PE P-40:7

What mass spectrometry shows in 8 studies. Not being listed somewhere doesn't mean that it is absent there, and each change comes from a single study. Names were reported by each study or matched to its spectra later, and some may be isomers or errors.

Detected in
• skeletal muscle (Homo sapiens); 1 study
• heart left ventricle (Homo sapiens); 1 study
• breast milk (Homo sapiens); 1 study
• blood plasma (Homo sapiens); 1 study
• monocyte-derived macrophages (Homo sapiens with Mycobacterium tuberculosis); 1 study
• gastrocnemius muscle (Mus musculus); 1 study
• heart (Mus musculus); 1 study
• cerebral cortex (Mus musculus); 1 study